1-Methylguanine

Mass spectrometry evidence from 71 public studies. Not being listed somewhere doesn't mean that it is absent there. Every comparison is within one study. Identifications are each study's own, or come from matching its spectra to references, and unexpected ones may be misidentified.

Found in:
feces (Mus musculus) | 13 studies
feces (Homo sapiens) | 8 studies
cecal contents (Gallus gallus) | 4 studies
blood serum (Homo sapiens) | 4 studies
colon contents (Mus musculus) | 4 studies
blood serum (Mus musculus) | 4 studies
urine (Homo sapiens) | 3 studies
liver (Mus musculus) | 3 studies
rumen fluid (Bos taurus) | 2 studies
saliva (Homo sapiens) | 2 studies
feces (Rattus norvegicus) | 2 studies
cultured cells (Acinetobacter baumannii) | 1 study
salivary gland (Aedes aegypti) | 1 study
coelomic fluid (Azumapecten farreri) | 1 study
whole organism (Bombyx mori) | 1 study
feces (Bos taurus) | 1 study
ovary (Capra hircus) | 1 study
hindgut (Cyprinus carpio) | 1 study
hindgut (Cyprinus carpio with Aeromonas hydrophila) | 1 study
intestinal contents (Cyprinus carpio) | 1 study
epidermis (Epinephelus fuscoguttatus x Epinephelus lanceolatus) | 1 study
jejunal contents (Gallus gallus) | 1 study
colostrum (Homo sapiens) | 1 study
colon (Homo sapiens) | 1 study
breast milk (Homo sapiens) | 1 study
colorectum (Homo sapiens) | 1 study
seed (Medicago truncatula) | 1 study
cecal contents (Mus musculus) | 1 study
duodenal contents (Mus musculus) | 1 study
jejunal contents (Mus musculus) | 1 study
ileal contents (Mus musculus) | 1 study
feces (Mus musculus with Romboutsia ilealis) | 1 study
feces (Mus musculus with Rhizopus microsporus) | 1 study
colon (Mus musculus) | 1 study
colonic contents (Mus musculus) | 1 study
stomach (Mus musculus) | 1 study
rumen fluid (Ovis aries) | 1 study
blood serum (Rattus norvegicus) | 1 study
colon (Rattus norvegicus) | 1 study
intestinal contents (Rattus norvegicus) | 1 study
urine (Rattus norvegicus) | 1 study
cecal contents (Rattus norvegicus) | 1 study